TG 59:3

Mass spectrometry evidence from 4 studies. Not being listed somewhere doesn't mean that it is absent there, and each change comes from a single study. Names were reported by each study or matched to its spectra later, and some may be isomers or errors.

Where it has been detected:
whole body (Anopheles coluzzii with Plasmodium falciparum) — 1 study
breast milk (Homo sapiens) — 1 study
esophageal squamous cell carcinoma cells (Homo sapiens) — 1 study
blood serum (Homo sapiens) — 1 study